Primary metabolites in water-treated flowering ears of wheat cultivar Remus

Flowering ears of the spring wheat cultivar Remus had water applied to the florets of ten central spikelets, as a mock control for treatment with the Fusarium mycotoxin deoxynivalenol. The treated part of the ear, with rachis, chaff and florets, was cut off and frozen in liquid nitrogen right after treatment. Polar extracts were silylated and analysed by GC-MS against a library of authentic standards chosen mainly for central carbon and nitrogen metabolism.

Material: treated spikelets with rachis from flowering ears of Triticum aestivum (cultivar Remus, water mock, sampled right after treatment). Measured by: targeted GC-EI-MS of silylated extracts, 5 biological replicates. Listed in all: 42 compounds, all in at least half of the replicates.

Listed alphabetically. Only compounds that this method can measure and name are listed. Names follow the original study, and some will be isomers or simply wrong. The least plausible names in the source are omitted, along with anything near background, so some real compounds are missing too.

* 2-Oxoglutaric acid
* 3-Phosphoglyceric acid
* Alanine
* Arabinose
* Asparagine
* Aspartic acid
* beta-Alanine
* Citric acid
* Fructose
* Fructose 6-phosphate
* Fumaric acid
* GABA
* Galactopyranose
* Glucose
* Glucose 6-phosphate
* Glutamic acid
* Glutamine
* Glyceric acid
* Isoleucine
* Lysine
* Malic acid
* Malonic acid
* Methionine
* myo-Inositol
* Phenylalanine
* Phosphate
* Proline
* Putrescine
* Pyroglutamic acid
* Quinic acid
* Ribose
* Serine
* Spermidine
* Succinic acid
* Sucrose
* Threonic acid
* Threonine
* Tryptophan
* Tyrosine
* Urea
* Valine
* Xylitol

The list covers amino acids, sugars and sugar phosphates, organic acids of the citric acid cycle, the polyamines putrescine and spermidine, and quinic acid. Shikimic acid is not detected in this mock material. The sample is a mixed tissue of floral organs, glumes and rachis, so no single organ is represented.